Metabolites identified in developing mouse cerebral cortex by reversed-phase positive-mode LC-MS

Whole cerebral cortex was taken from mice at embryonic day 14.5, postnatal day 2 and postnatal day 40, and from mice with neuronal deletion of Slc7a5. Slc7a5 is a transporter of large neutral amino acids; mutations in it cause a form of autism. Metabolites were separated by reversed-phase chromatography and detected in positive ion mode, and only the identified compounds are listed, without amounts.

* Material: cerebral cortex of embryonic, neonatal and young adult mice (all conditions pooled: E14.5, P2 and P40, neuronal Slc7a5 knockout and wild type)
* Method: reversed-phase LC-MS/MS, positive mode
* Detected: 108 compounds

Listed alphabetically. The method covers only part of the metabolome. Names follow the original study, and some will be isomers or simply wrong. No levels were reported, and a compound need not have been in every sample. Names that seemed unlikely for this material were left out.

* 1-Methylhistamine
* 2-Aminoadipic acid
* 2-Oxoglutaric acid
* 3-Hydroxybutyric acid
* 3-Methylhistidine
* 5'-Methylthioadenosine
* 5-Hydroxyindoleacetic acid
* Acetylcholine
* Adenine
* Adenosine
* ADMA
* ADP
* ADP-ribose
* Alanine
* Allantoin
* AMP
* Anserine
* Arginine
* Ascorbic acid
* Asparagine
* Aspartic acid
* Betaine
* CAR 10:0
* CAR 12:0
* CAR 14:0
* CAR 14:1
* CAR 16:0
* CAR 16:1
* CAR 18:0
* CAR 18:1
* CAR 2:0
* CAR 3:0
* CAR 4:0
* CAR 5:0
* CAR 6:0
* CAR 8:0
* Carnitine
* Carnosine
* CDP-choline
* CDP-ethanolamine
* Choline
* Citric acid
* Citrulline
* Creatine
* Creatinine
* Cystathionine
* Cytidine
* Deoxycarnitine
* Fumaric acid
* Glucose
* Glutamic acid
* Glutamine
* Glutathione
* Glutathione disulfide
* Glycerol 3-phosphate
* Glycerophosphocholine
* Glycerophosphoethanolamine
* GMP
* Guanidoacetic acid
* Guanosine
* Histidine
* Hypotaurine
* Hypoxanthine
* IMP
* Inosine
* Isoleucine
* Lactic acid
* Leucine
* LPC
* LPC 16:0
* LPC 20:4
* LPC 22:6
* LPE 16:0
* LPE 20:4
* LPE 22:6
* LPE P-16:0
* Lysine
* Malic acid
* Methionine
* N-Acetylaspartic acid
* N-Acetylaspartylglutamic acid
* N-Acetylglutamic acid
* N-Acetylneuraminic acid
* N6,N6,N6-Trimethyllysine
* NAD+
* Nicotinamide
* Ornithine
* Pantothenic acid
* Phenylalanine
* Phosphocreatine
* Phosphoethanolamine
* Proline
* Putrescine
* Pyroglutamic acid
* S-Adenosylhomocysteine
* S-Adenosylmethionine
* Serine
* Spermidine
* Succinic acid
* Taurine
* Threonine
* Tryptophan
* Tyrosine
* UDP-glucose
* UDP-N-acetylglucosamine
* UMP
* Uridine
* Xanthine

Acylcarnitines from two to eighteen carbons are well represented, reflecting fatty acid transport into mitochondria. Neural compounds such as N-acetylaspartic acid, N-acetylaspartylglutamic acid, acetylcholine and the serotonin breakdown product 5-hydroxyindoleacetic acid appear. The polyamines putrescine and spermidine were also detected.